Targeted metabolites in Thalassiosira pseudonana culture filtrate after 8 h co-culture with Polaribacter dokdonensis (positive ion mode)

Polaribacter dokdonensis, a marine flavobacterium of a group known for degrading polysaccharides, was added to seven-day axenic cultures of the diatom Thalassiosira pseudonana grown without organic carbon in the medium. Filtrate collected 8 h after inoculation was derivatized with benzoyl chloride and quantified by targeted LC-MS/MS in positive ion mode.

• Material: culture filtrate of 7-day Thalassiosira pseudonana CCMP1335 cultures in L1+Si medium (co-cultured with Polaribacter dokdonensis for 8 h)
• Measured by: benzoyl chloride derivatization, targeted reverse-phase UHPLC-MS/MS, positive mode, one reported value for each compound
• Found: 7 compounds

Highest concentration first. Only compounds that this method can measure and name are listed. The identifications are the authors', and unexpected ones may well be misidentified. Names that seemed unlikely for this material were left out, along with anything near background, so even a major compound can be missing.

1. Asparagine
2. N-Acetylglucosamine
3. Arginine
4. Glutamine
5. Leucine
6. N-Acetylmuramic acid
7. Dethiobiotin

Asparagine, N-acetylglucosamine, arginine, glutamine and leucine lead the quantified compounds. N-acetylmuramic acid, a building block of bacterial cell-wall peptidoglycan, is detected at low level.